## Metabolites in culture medium from human End1/E6E7 endocervical epithelial cells

End1/E6E7 is a human endocervical epithelial line immortalized with the HPV16 E6 and E7 oncogenes. Here the cells were kept for 24 hours in antibiotic-free keratinocyte serum-free medium without bacteria, and the spent medium was profiled. It is the reference state against which exposure to vaginal bacteria is judged.

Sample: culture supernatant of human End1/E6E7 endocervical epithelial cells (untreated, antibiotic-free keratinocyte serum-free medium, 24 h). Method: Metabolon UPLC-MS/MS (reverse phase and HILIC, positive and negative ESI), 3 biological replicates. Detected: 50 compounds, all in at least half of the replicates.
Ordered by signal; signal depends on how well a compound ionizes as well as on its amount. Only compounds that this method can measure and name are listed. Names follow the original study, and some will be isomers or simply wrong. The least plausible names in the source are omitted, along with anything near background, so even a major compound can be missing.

Lactic acid; Ornithine; 5'-Methylthioadenosine; Ketoleucine; 3-Methyl-2-oxobutanoic acid; Malic acid; 3-Hydroxyisovaleric acid; Cysteine-glutathione disulfide; ADMA or SDMA; Orotic acid; Butyric acid or Isobutyric acid; 3-Hydroxyisobutyric acid; N-Acetylaspartic acid; Imidazoleacetic acid; Fumaric acid; N1-Acetylspermidine; N-Acetylalanine; 3-Hydroxybutyric acid; Thymine; 3-Hydroxy-3-methylglutaric acid.
Deoxycytidine; 3-Methyl-2-oxovaleric acid; Guanine; N-Formylmethionine; Guanidoacetic acid; 2-Hydroxy-3-methylbutyric acid; 7-Methylguanine; Isovaleric acid; Pseudouridine; Galactonic acid; CAR 4:0;OH; Glycerophosphoglycerol; Pyridoxamine; 3-Hydroxyhexanoic acid; Phe-Gly; N-Lactoylleucine; N-Lactoylvaline; Phosphocreatine; Ribose 1-phosphate; Pantoic acid.
Trimethylamine N-oxide; 4-Hydroxyphenyllactic acid; Inosine; Leu-Gln (tentative); 2'-O-Methyluridine; N-Lactoyl-phenylalanine; Dihydrouridine; 3'-AMP; Nicotinamide riboside; 5-Methyluridine.

The top of the list is dominated by lactate, with ornithine, 5'-methylthioadenosine and branched-chain keto acids next, all compounds that cultured cells export into their medium. Malate and 3-hydroxyisovalerate are also among the stronger signals. Ionization efficiency differs between compounds, so the order is approximate.